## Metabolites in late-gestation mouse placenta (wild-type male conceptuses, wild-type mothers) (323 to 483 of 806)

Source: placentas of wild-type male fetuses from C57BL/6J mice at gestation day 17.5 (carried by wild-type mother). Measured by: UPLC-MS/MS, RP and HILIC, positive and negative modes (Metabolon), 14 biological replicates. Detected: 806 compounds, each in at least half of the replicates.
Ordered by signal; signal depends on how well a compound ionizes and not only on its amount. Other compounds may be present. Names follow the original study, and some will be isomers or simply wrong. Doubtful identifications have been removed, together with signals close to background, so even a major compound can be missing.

| molecule | seen in |
| --- | --- |
| DG 16:0_18:2 (tentative) | 14/14 |
| PE P-18:0/18:2 (tentative) | 14/14 |
| Phytosphingosine | 14/14 |
| Hypotaurine | 14/14 |
| 2,3-Dihydroxybutyric acid | 14/14 |
| Cysteine | 12/14 |
| Hercynine (tentative) | 14/14 |
| PE P-18:0/18:1 | 14/14 |
| Nonadecanoic acid | 14/14 |
| gamma-Glu-Leu | 14/14 |
| LPI 16:0 | 14/14 |
| Inositol 1-phosphate | 14/14 |
| PE 18:1_18:2 (tentative) | 14/14 |
| 2-Hydroxybutyric acid or 2-Hydroxyisobutyric acid | 14/14 |
| Dimethylglycine | 14/14 |
| 14-HDoHE or 17-HDoHE | 14/14 |
| Glycerophosphoglycerol | 14/14 |
| 2-Hydroxy-3-methylbutyric acid | 14/14 |
| LPG 18:1 (tentative) | 14/14 |
| 2-Hydroxystearic acid | 14/14 |
| Oleoyl ethanolamide | 14/14 |
| LPE 18:0 (tentative) | 14/14 |
| 2-Hydroxyglutaric acid | 14/14 |
| LPS 18:2 (tentative) | 14/14 |
| Ribose | 14/14 |
| N-Acetylglucosamine or N-Acetylgalactosamine | 14/14 |
| Ribonic acid | 14/14 |
| Phosphoenolpyruvic acid | 14/14 |
| Histamine | 14/14 |
| Cer 18:1;O2/18:0 (tentative) | 14/14 |
| CAR 10:1 | 14/14 |
| SM 36:0;O2 (tentative) | 14/14 |
| LPE P-18:1 (tentative) | 14/14 |
| FA 19:1 | 14/14 |
| Pseudouridine | 14/14 |
| 4-Hydroxyphenyllactic acid | 14/14 |
| 1,5-Anhydroglucitol | 14/14 |
| N-Acetylglucosaminylasparagine | 14/14 |
| Tauromuricholic acid | 14/14 |
| SM 18:1;O2/18:1 or SM 18:2;O2/18:0 | 14/14 |
| 3-Hydroxyhexanoylcarnitine | 14/14 |
| 2-Oxoglutaric acid | 14/14 |
| CAR 22:4 (tentative) | 14/14 |
| Sphinganine | 14/14 |
| PE 18:2_20:4 (tentative) | 14/14 |
| 5-Hydroxylysine | 14/14 |
| SM 18:1;O2/16:0;O (tentative) | 14/14 |
| 1-Ribosylimidazoleacetic acid (tentative) | 14/14 |
| gamma-Glu-Val | 14/14 |
| Guanine | 14/14 |
| Sedoheptulose 7-phosphate | 14/14 |
| FA 16:2 | 14/14 |
| Tricarballylic acid | 14/14 |
| LacCer 18:1;O2/16:0 | 14/14 |
| Orotidine | 14/14 |
| Dehydroascorbic acid | 14/14 |
| N-Acetylglutamic acid | 14/14 |
| Pyridoxamine | 14/14 |
| N-Acetylthreonine | 14/14 |
| Formiminoglutamic acid | 14/14 |
| N-Methylproline | 14/14 |
| Glycerophosphoinositol (tentative) | 14/14 |
| 6-keto-Prostaglandin F1alpha | 8/14 |
| N-Monomethylarginine | 8/14 |
| 2-Hydroxyadipic acid | 14/14 |
| Methylmalonic acid | 14/14 |
| N-Acetyltaurine | 14/14 |
| Glucuronic acid | 14/14 |
| gamma-Glu-Ser | 14/14 |
| PI 16:0_20:4 (tentative) | 14/14 |
| gamma-Glu-Lys | 14/14 |
| HexCer 18:1;O2/18:0 | 14/14 |
| Phenylacetylglycine | 14/14 |
| beta-Guanidinopropionic acid | 8/14 |
| beta-Alanine | 8/14 |
| 5-HETE | 14/14 |
| Mannitol or Sorbitol | 14/14 |
| LPI 18:1 | 14/14 |
| PE P-18:1/18:1 (tentative) | 8/14 |
| 7-Methylguanine | 14/14 |
| C-Glycosyltryptophan | 14/14 |
| Oxindolylalanine | 14/14 |
| 5-oxoETE | 8/14 |
| PE P-16:0/18:2 (tentative) | 14/14 |
| MG 22:6 (tentative) | 14/14 |
| 1-Methylnicotinamide | 14/14 |
| N-Acetylmethionine sulfoxide | 14/14 |
| Pyruvic acid | 14/14 |
| LPI 18:2 (tentative) | 14/14 |
| Tiglylcarnitine | 14/14 |
| Benzoic acid | 14/14 |
| Tartronic acid | 14/14 |
| Hexose diphosphate | 14/14 |
| Imidazolepropionic acid | 14/14 |
| S-Adenosylmethionine | 14/14 |
| Mannose 6-phosphate | 14/14 |
| gamma-Glu-Phe | 14/14 |
| 3-Hydroxystearic acid | 14/14 |
| Biliverdin | 14/14 |
| Catechol sulfate | 14/14 |
| 2'-CMP or 3'-CMP | 8/14 |
| DG 16:0_20:3 (tentative) | 14/14 |
| Indole-3-carboxaldehyde | 14/14 |
| gamma-Glu-Met | 14/14 |
| Arabitol or Xylitol | 14/14 |
| Bilirubin | 14/14 |
| Malonic acid | 14/14 |
| Kynurenic acid | 14/14 |
| LPG 18:2 (tentative) | 14/14 |
| PS 16:0_20:4 | 14/14 |
| 3-Hydroxyisobutyric acid | 14/14 |
| 1-Methylhistamine | 14/14 |
| LPG 16:0 (tentative) | 14/14 |
| gamma-Tocopherol or beta-Tocopherol | 14/14 |
| FA 14:2 (tentative) | 14/14 |
| Corticosterone | 14/14 |
| gamma-Glu-His | 14/14 |
| 1-Carboxyethylvaline | 8/14 |
| 1-Methyladenosine | 14/14 |
| Stearidonic acid | 14/14 |
| Adenosine | 14/14 |
| Glutathione disulfide | 13/14 |
| Glycerol 3-phosphate | 14/14 |
| SM 18:2;O2/23:1 (tentative) | 14/14 |
| Carnosine | 14/14 |
| Dihydroxyacetone phosphate | 14/14 |
| Linoleoyl ethanolamide | 14/14 |
| 1-Carboxyethylleucine | 8/14 |
| N6-Carboxymethyllysine | 14/14 |
| Cer 32:1;O2 (tentative) | 14/14 |
| 2-Oxoarginine (tentative) | 14/14 |
| Acetylglycine | 14/14 |
| Ribulose or Xylulose | 14/14 |
| Leu-Hyp (tentative) | 14/14 |
| Palmitoylcholine | 14/14 |
| Spermine | 14/14 |
| 3-Hydroxyoleic acid (tentative) | 14/14 |
| Glutaric acid | 14/14 |
| N-Stearoyltaurine | 14/14 |
| UDP-N-acetylglucosamine or UDP-N-acetylgalactosamine | 13/14 |
| 1-Methylinosine | 14/14 |
| PI 16:0_18:1 (tentative) | 14/14 |
| 1-Carboxyethylphenylalanine | 8/14 |
| SM 40:3;O2 (tentative) | 14/14 |
| Galactose 1-phosphate | 14/14 |
| gamma-Glu-Ala | 14/14 |
| Argininic acid (tentative) | 14/14 |
| CAR 5:0;DC | 14/14 |
| CAR 4:1 | 14/14 |
| 2'-O-Methylcytidine | 14/14 |
| 4-Ethylphenyl sulfate | 10/14 |
| Urocanic acid | 14/14 |
| Guanidinoethyl sulfonate | 14/14 |
| CAR 24:2 (tentative) | 14/14 |
| SM 38:2;O2 (tentative) | 14/14 |
| Cholest-4-en-3-one | 14/14 |
| CAR 22:2 (tentative) | 14/14 |
| Hydroxytrimethyllysine (tentative) | 14/14 |
| Hexanoylglycine | 14/14 |
| gamma-Glu-Ile (tentative) | 14/14 |
| N5-Acetylornithine | 14/14 |